Title: PE O-38:2

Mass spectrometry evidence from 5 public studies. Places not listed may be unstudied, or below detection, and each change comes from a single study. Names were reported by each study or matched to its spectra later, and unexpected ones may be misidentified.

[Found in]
young adult (Caenorhabditis elegans) [1 study]
esophageal squamous cell carcinoma cells (Homo sapiens) [1 study]
heart (Mus musculus) [1 study]
inner ear (Mus musculus) [1 study]

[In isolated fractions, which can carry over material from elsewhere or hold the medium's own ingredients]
BV-2 cells, culture medium (Mus musculus) [1 study]